Title: Lipids in retroperitoneal adipose tissue of Bamaxiang pigs

Retroperitoneal fat was taken from behind the kidneys of adult female Bamaxiang pigs, excluding the fat that surrounds the kidney itself. Its lipid extract was analysed by untargeted reversed-phase LC-MS/MS in negative ion mode. This mode favours free fatty acids and phospholipids over triglycerides.

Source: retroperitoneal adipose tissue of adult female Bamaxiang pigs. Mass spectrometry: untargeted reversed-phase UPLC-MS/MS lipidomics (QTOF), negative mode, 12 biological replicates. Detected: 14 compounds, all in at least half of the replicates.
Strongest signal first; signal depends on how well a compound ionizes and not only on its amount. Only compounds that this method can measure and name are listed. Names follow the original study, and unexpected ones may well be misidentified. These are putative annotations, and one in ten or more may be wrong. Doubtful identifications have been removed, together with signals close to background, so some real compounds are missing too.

1. Oleic acid
2. Linoleic acid
3. PS 18:0_20:4
4. LPE 18:0
5. Taurine
6. Stearic acid
7. PE P-18:0_22:6
8. Adrenic acid
9. PE P-18:0/22:4 — found in 10 of 12
10. 9,10-DiHOME
11. LPI 18:0
12. Palmitic acid
13. PE 16:0_18:2 — found in 11 of 12
14. Palmitoleic acid — found in 9 of 12

The list is led by oleic and linoleic acids and a stearoyl-arachidonoyl phosphatidylserine. The polyunsaturated adrenic acid, an adrenate-containing plasmalogen and a DHA-containing plasmalogen are detected alongside them. Taurine also gives a notable signal.